# Polar metabolites detected in human plasma from gastric cancer patients and non-cancer controls by HILIC LC-MS (negative mode)

Fasting blood plasma was collected before gastroscopy or surgery from people with gastric cancer and from non-cancer controls, who were healthy or had gastritis or intestinal metaplasia. Metabolites were extracted with methanol and analysed by untargeted liquid chromatography-mass spectrometry. This list comes from the hydrophilic-interaction (HILIC) method in negative ionization mode, which favours small polar acids, sugars and sugar alcohols.

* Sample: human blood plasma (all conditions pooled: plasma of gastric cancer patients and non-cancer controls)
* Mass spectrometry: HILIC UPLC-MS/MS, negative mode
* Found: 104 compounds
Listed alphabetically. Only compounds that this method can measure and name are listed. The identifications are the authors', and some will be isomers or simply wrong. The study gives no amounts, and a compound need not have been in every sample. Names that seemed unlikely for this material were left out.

* 1-Methyluric acid
* 2,3-Dihydroxy-2-methylbutanoic acid
* 2,3-Dihydroxybutyric acid
* 2,3-Dihydroxyisovaleric acid
* 2-Aminoadipic acid
* 2-Hydroxy-3-methylbutyric acid
* 2-Hydroxy-4-(methylthio)butanoic acid
* 2-Hydroxybutyric acid or 2-Hydroxyisobutyric acid
* 2-Hydroxyheptanoic acid (tentative)
* 2-Isopropylmalic acid
* 2-Keto-3-deoxygluconic acid
* 2-Oxobutanoic acid
* 2-Oxoglutaramic acid (tentative)
* 2-Oxoglutaric acid
* 3,4-Dihydroxybutyric acid
* 3-Hydroxy-3-methylglutaric acid
* 3-Hydroxyadipic acid (tentative)
* 3-Hydroxybutyric acid
* 3-Hydroxyisobutyric acid
* 3-Hydroxysuberic acid
* 3-Methyladipic acid
* 3-Methylglutaconic acid
* 5-Acetylamino-6-amino-3-methyluracil
* 5-Acetylamino-6-formylamino-3-methyluracil
* Adenine
* Allantoin
* Allothreonine
* Arabitol or Xylitol
* Arabonic acid or Xylonic acid
* Ascorbic acid 2-sulfate
* Caffeic acid sulfate
* Chiro-inositol
* Cholesterol sulfate
* Citraconic acid or Glutaconic acid
* Dihydrocaffeic acid sulfate
* Dihydroorotic acid
* Erythritol
* Erythronic acid (tentative)
* Ethylmalonic acid
* Fructose
* Fumaric acid
* Galactonic acid
* Gentisic acid
* Gluconic acid
* Glucose
* Glucuronic acid
* Glutaric acid
* Glyceric acid
* Glycerophosphoinositol (tentative)
* Guanidinosuccinic acid
* Guanidoacetic acid
* Gulonic acid (tentative)
* Homocitrulline
* Hydantoin-5-propionic acid
* Lactic acid
* Lactose
* Levoglucosan
* Maltose
* Mannitol or Sorbitol
* Mannonic acid (tentative)
* Mannose
* Methylmalonic acid
* Methylsuccinic acid
* myo-Inositol
* N-Acetyl-2-aminoadipic acid
* N-Acetylalanine
* N-Acetylasparagine
* N-Acetylaspartic acid
* N-Acetylglutamic acid
* N-Acetylglutamine
* N-Acetylserine
* N-Methyltaurine
* Orotic acid
* Orotidine
* PE 18:1_18:2 (tentative)
* Pentonic acid (tentative)
* Perfluorooctanesulfonic acid
* PG 18:0_18:1
* Phenylpyruvic acid
* PI 16:0_18:1 (tentative)
* PI 16:0_18:2
* PI 16:0_20:4 (tentative)
* PI 18:0_18:2
* PI 18:0_20:4
* Pimelic acid
* Propionylglycine
* Pyruvic acid
* Quinic acid
* Quinolinic acid
* Ribitol
* Ribonic acid
* Ribose
* Ribulonic acid or Xylulonic acid (tentative)
* S1P
* Salicylic acid
* Suberic acid
* Succinic acid
* Sucrose
* Tartaric acid
* Threonic acid
* Uracil
* Urocanic acid
* Xanthine
* Xylose

The list is dominated by small organic acids, including central-carbon intermediates such as pyruvate, lactate, 2-oxoglutarate, succinate and fumarate, together with sugars, sugar acids and polyols. Several names trace to diet or the environment rather than human metabolism, including caffeine breakdown products such as 1-methyluric acid and the acetylamino-methyluracils, plant-derived quinic and tartaric acids, and the persistent industrial chemical perfluorooctanesulfonic acid. Identifications marked tentative rest on weaker evidence.